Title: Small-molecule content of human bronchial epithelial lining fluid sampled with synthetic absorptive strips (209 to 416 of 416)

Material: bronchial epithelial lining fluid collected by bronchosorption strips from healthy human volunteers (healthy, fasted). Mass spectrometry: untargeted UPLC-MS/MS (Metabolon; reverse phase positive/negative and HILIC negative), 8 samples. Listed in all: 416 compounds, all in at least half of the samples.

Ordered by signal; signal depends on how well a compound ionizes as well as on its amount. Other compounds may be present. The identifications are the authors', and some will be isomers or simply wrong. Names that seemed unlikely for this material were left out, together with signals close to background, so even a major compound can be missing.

PE P-18:1/18:1; N-Acetylglucosamine or N-Acetylgalactosamine; N6,N6,N6-Trimethyllysine; LPI 18:0; N-Acetylalanine; Leu-Gln; Kynurenine; Benzoic acid; Thr-Phe; DG 16:0_20:3; 2-Hydroxybutyric acid or 2-Hydroxyisobutyric acid; 2-Hydroxystearic acid; Piperine: found in 6 of 8; N-Acetylputrescine; SM 35:1;O2; Undecanoic acid.
PE P-18:0/18:2; 2-Hydroxy-3-methylbutyric acid; CAR 14:0; MG 14:0; 3-Hydroxybutyric acid; CAR 5:0; Guanine; Trigonelline; p-Cresol sulfate; Caprylic acid: found in 6 of 8; SM 18:2;O2/16:0 or SM 18:1;O2/16:1; LPG 18:1; GMP; PI 16:0_20:4; PI 16:0_18:1; Phe-Gly.
Dihydroxyacetone phosphate; Homocitrulline; Glycerol; Cytidine; PC P-16:0/18:2; CAR 18:2; Phe-Ala; 3-Methyl-2-oxobutanoic acid; Phenylacetylglutamine; CAR 8:0; Spermine; 1-Methyladenosine: found in 7 of 8; SM 18:1;O2/22:0; Sarcosine; PG 18:0_18:1; N-Acetylmethionine.
PS 18:0_18:1; Hippuric acid; 5'-Methylthioadenosine; Ribose; Theophylline: found in 6 of 8; S-Methylcysteine; Orotic acid; LPC 16:1: found in 6 of 8; Pseudouridine; Pyruvic acid: found in 7 of 8; 3-Hydroxy-3-methylglutaric acid; Glycerophosphoglycerol; CAR 16:1; Sebacic acid; 2-Oxoglutaric acid; PS 18:0_20:4.
Pantothenic acid; Hexose diphosphate; gamma-Tocopherol or beta-Tocopherol: found in 7 of 8; Dimethylethanolamine; Mannose; Quinic acid; MG 15:0; SM 18:1;O2/18:1 or SM 18:2;O2/18:0; Glycerol 3-phosphate; Ketoleucine; Methionine sulfoxide; Nicotinamide riboside: found in 7 of 8; Palmitamide; 3-Phosphoglyceric acid; 4-Guanidinobutanoic acid; 1-Methylnicotinamide: found in 7 of 8.
N-Acetylserine; MG 17:0; Gln-Leu; Gluconic acid: found in 5 of 8; Azelaic acid; 3-Hydroxystearic acid; CAR 10:1: found in 6 of 8; Ile-Gly; Phenol sulfate; DG 18:1_18:2; Acisoga: found in 7 of 8; Methylmalonic acid; SM 18:1;O2/22:1 or SM 18:2;O2/22:0 or SM 16:1;O2/24:1: found in 7 of 8; 7-Methylguanine; LPI 16:0; Arabonic acid or Xylonic acid.
Tartronic acid; UDP-glucuronic acid; 3-Hydroxybutyrylcarnitine; Methyl glucopyranoside; Cholic acid; CMP: found in 7 of 8; 3-Hydroxymyristic acid; Tyr-Gly; 3-Hydroxyhexadecanoic acid; Ethylmalonic acid; 1-Methylhistidine: found in 5 of 8; N-Acetylcadaverine: found in 7 of 8; CAR 10:0; Dodecanedioic acid; Ribonic acid; 3-Hydroxyisovaleric acid.
Deoxycytidine: found in 7 of 8; CAR 12:0: found in 7 of 8; Pyridoxal; Glutaric acid; Cytidine 3'-monophosphate: found in 7 of 8; Imidazolelactic acid; 4-Acetamidobutanoic acid; 3-Hydroxyisobutyric acid; Uracil; Cystine: found in 6 of 8; Gulonic acid; Succinylcarnitine; DG 16:0_16:0: found in 6 of 8; 3-Methyl-2-oxovaleric acid: found in 7 of 8; Xanthosine; NAE 14:0.
Mannitol or Sorbitol; Methylsuccinic acid; 2-Hydroxylauric acid; Quinolinic acid; Sedoheptulose 7-phosphate; UDP-glucose; 3-Ureidopropionic acid; 4-Hydroxyphenyllactic acid; Vanillin: found in 4 of 8; N1-Methyl-2-pyridone-5-carboxamide; CAR 6:0: found in 5 of 8; 2,3-Dihydroxyisovaleric acid: found in 7 of 8; 3-Hydroxydecanoic acid; epsilon-(gamma-Glutamyl)lysine: found in 6 of 8; MG 18:3: found in 7 of 8; Deoxyguanosine.
Suberic acid; 2-Hydroxymyristic acid; Glycerophosphoinositol; LPE 20:4: found in 7 of 8; N-Acetylthreonine; Dehydroepiandrosterone sulfate; Methyl 4-hydroxybenzoate sulfate: found in 7 of 8; Glucuronic acid; Chiro-inositol; N-Acetyltaurine; PI 18:0_18:1; 2-Methylcitric acid or Homocitric acid; UMP; gamma-Glu-Gln; 6-Phosphogluconic acid; 3-Hydroxydodecanoic acid.
Salicylic acid: found in 6 of 8; Galactonic acid: found in 7 of 8; Nornicotine; N2,N2-Dimethylguanosine: found in 6 of 8; Lys-Leu: found in 5 of 8; N5-Acetylornithine; 3-Hydroxy-2-ethylpropionic acid: found in 6 of 8; Indoxyl sulfate; N-Acetylglucosamine 1-phosphate; Glutarylcarnitine: found in 5 of 8; 1-Pyrroline-5-carboxylic acid: found in 4 of 8; 2-Hydroxydecanoic acid: found in 7 of 8; S-Adenosylhomocysteine; Sedoheptulose: found in 5 of 8; 3-Methylcytidine: found in 6 of 8; 3-Hydroxyoctanoic acid: found in 7 of 8.
1-Methylimidazoleacetic acid: found in 5 of 8; 4-Hydroxyphenylpyruvic acid; UDP-galactose; Cytosine: found in 5 of 8; 7-Methylxanthine: found in 4 of 8; 3'-UMP: found in 5 of 8; C-Glycosyltryptophan; 5-Methyluridine; 2-Methylguanosine: found in 7 of 8; Pregnenediol disulfate; Arabitol or Xylitol; Catechol sulfate: found in 6 of 8; Thymidine; O-Sulfotyrosine; CMPF; N-Acetylasparagine: found in 6 of 8.
Erythritol: found in 6 of 8; Methylguanidine: found in 6 of 8; Dihydrothymine: found in 4 of 8; 2'-GMP; 5-Acetylamino-6-amino-3-methyluracil: found in 4 of 8; Deoxyinosine; 2-Hydroxyoctanoic acid: found in 4 of 8; Succinyladenosine; 1-Methylxanthine: found in 4 of 8; Deoxyuridine: found in 7 of 8; Androsterone sulfate: found in 4 of 8; 2-Aminoadipic acid: found in 4 of 8; N-Formylmethionine; Sulfolithocholylglycine: found in 4 of 8; 4-Methylcatechol sulfate: found in 4 of 8; Cortisone: found in 4 of 8.